# Positive-mode LC-MS metabolites in leaves of Populus deltoides 'Shalinyang' poplar

Leaves of untreated 'Shalinyang' poplar trees, the controls of a beetle-feeding experiment, were extracted with aqueous methanol. The extracts were profiled by untargeted reverse-phase LC-MS/MS in positive ionization mode, which favours amines, amino acids and similar basic compounds.

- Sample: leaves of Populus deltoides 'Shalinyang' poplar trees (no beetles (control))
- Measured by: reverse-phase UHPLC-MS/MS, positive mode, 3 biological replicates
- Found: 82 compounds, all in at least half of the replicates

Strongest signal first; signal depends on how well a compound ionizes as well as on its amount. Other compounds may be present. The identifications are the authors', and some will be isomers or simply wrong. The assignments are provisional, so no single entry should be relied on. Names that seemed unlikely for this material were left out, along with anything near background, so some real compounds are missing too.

- Choline
- Pro-Ile
- Pipecolic acid
- Trigonelline
- Isoleucine
- 9-OxoOTrE
- Valine
- LPC 18:2
- Phytosphingosine
- Arginine
- LPC 16:0
- Pro-Leu
- MG 18:3
- Jasmonic acid
- Coniferin
- 3-Dehydroquinic acid
- Sucrose
- Tyrosine
- LPC 18:3
- Scopoletin
- Uracil
- Proline
- Trifolin
- Nicotinamide
- 9-OxoODE
- Pyroglutamic acid
- Guanine
- Leu-Pro
- LPC 18:1
- Citric acid
- Glutamine
- Val-Leu
- Salicylic acid
- Thr-Ile
- Riboflavin
- Ile-Gln
- 5'-Methylthioadenosine
- Leu-Leu
- Ile-Val
- Val-Pro
- 4-Hydroxybenzoic acid
- Lys-Leu
- Coniferyl aldehyde
- Thr-Pro
- Asn-Leu
- Glu-Leu
- Arg-Leu
- Methionine
- Cryptochlorogenic acid
- Ala-Ile
- Leu-Val
- 1-(Malonylamino)cyclopropanecarboxylic acid
- LPE 16:0
- Deoxyadenosine
- LPE 18:2
- Ala-Pro
- Hypoxanthine
- Ala-Phe
- 3-Methyl-2-oxobutanoic acid
- Thr-Phe
- Xanthine
- Asp-Glu
- Putrescine
- MG 18:2
- Leu-Gly
- Coniferyl alcohol
- MG 16:0
- LPE 18:3
- Pyridoxine
- Syringic acid
- Ferulic acid
- His-Leu
- Glu-Val
- Leu-Phe
- Phe-Leu
- Glu-Ile
- Naringenin
- Ile-Leu
- LPC 18:0
- Trp-Ser
- Populin
- Spermidine

Choline, trigonelline, pipecolic acid and branched-chain amino acids lead the list, together with many small dipeptides and lysophosphatidylcholines. Monolignol pathway compounds such as coniferin, coniferyl aldehyde and coniferyl alcohol were also detected.